# Salirepin

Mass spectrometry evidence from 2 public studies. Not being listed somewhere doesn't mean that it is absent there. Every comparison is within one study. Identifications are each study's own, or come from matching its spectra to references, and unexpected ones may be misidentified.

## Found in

- phloem (Populus tremula): 1 study
- cambium (Populus tremula): 1 study
- expanding xylem (Populus tremula): 1 study
- mature xylem (Populus tremula): 1 study
- xylem fibers (Populus tremula): 1 study
- xylem ray cells (Populus tremula): 1 study

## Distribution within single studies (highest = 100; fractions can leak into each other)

- Populus tremula: mature xylem 100, expanding xylem 41, cambium 30, phloem 14

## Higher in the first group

- xylem sap of greenhouse-grown Populus × canescens clone INRA 717-1B4 plants; 0.4 mM vs 2.0 mM ammonium: 2.5-fold (n=6)
- xylem sap of greenhouse-grown Populus × canescens clone INRA 717-1B4 plants; 0.4 mM vs 2.0 mM nitrate: 2.9-fold (n=5)

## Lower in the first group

- xylem sap of greenhouse-grown Populus × canescens clone INRA 717-1B4 plants; nitrate vs ammonium, both at 8.0 mM: 2.1-fold (n=6)
- xylem sap of greenhouse-grown Populus × canescens clone INRA 717-1B4 plants; 8.0 mM vs 2.0 mM nitrate: 2.5-fold (n=6)

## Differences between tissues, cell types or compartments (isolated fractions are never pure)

- Populus tremula; mature xylem vs expanding xylem: 3.2-fold higher (n=5)